## PC 18:0_22:5

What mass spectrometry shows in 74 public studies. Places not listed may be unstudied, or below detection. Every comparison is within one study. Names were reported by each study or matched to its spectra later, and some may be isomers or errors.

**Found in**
- blood plasma (Homo sapiens)	9 studies
- blood serum (Homo sapiens)	8 studies
- liver (Mus musculus)	6 studies
- heart (Mus musculus)	5 studies
- blood serum (Mus musculus)	4 studies
- blood serum (Rattus norvegicus)	3 studies
- hippocampus (Mus musculus)	2 studies
- blood plasma (Mus musculus)	2 studies
- skin (Anas platyrhynchos)	1 study
- blood serum (Capra hircus)	1 study
- blood serum (Gallus gallus)	1 study
- HONE-1 cells (Homo sapiens)	1 study
- HCT116 cells (Homo sapiens)	1 study
- iPSC-derived brain organoids (Homo sapiens)	1 study
- colorectal tumor (Homo sapiens)	1 study
- LIM1215 cells (Homo sapiens)	1 study
- HEC-1-B cells (Homo sapiens)	1 study
- N/TERT-1 cells (Homo sapiens)	1 study
- SH-SY5Y cells (Homo sapiens)	1 study
- uterine fluid (Homo sapiens)	1 study
- OVCAR-8 cells (Homo sapiens)	1 study
- 786-O cells (Homo sapiens)	1 study
- corpus callosum (Homo sapiens)	1 study
- PANC-1 cells (Homo sapiens)	1 study
- SW1990 cells (Homo sapiens)	1 study
- breast cancer cell lines (Homo sapiens)	1 study
- gastrocnemius muscle (Mus musculus)	1 study
- lung (Mus musculus)	1 study
- feces (Mus musculus)	1 study
- striatum (Mus musculus)	1 study
- EO771 cells (Mus musculus)	1 study
- frontal lobe (Mus musculus)	1 study
- skin wound (Mus musculus)	1 study
- spleen B cells (Mus musculus)	1 study
- colon (Mus musculus)	1 study
- MC3T3-E1 cells (Mus musculus)	1 study
- C2C12 cells (Mus musculus)	1 study
- brain (Mus musculus)	1 study
- kidney (Mus musculus)	1 study
- testis (Mus musculus)	1 study
- cerebral cortex (Mus musculus)	1 study
- retina (Mus musculus)	1 study
- left ventricle (Papio anubis)	1 study
- left ventricle (Rattus norvegicus)	1 study
- backfat (Sus scrofa)	1 study
- liver (Sus scrofa)	1 study
- blood serum (Sus scrofa)	1 study

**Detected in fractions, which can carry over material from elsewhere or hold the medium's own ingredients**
- Huh7 cells, Golgi apparatus (Homo sapiens)	1 study

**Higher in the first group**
- colon tissue of mice | pre-IBD (high-fat diet plus antibiotics) vs healthy control | 1.8-fold (n=6)
- kidneys of 8-month-old female C57BL/6J mice | high-fat diet vs normal control chow | 2.4-fold (n=3)
- liver of mice | female vs male, both XY sex chromosomes | 1.6-fold (n=11)
- liver of mice | female vs male, both XX sex chromosomes | 1.7-fold (n=10)

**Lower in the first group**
- mouse EO771 breast cancer cells | palmitoleic acid (5 µM, 2 days) vs DMSO | 1.7-fold (n=3)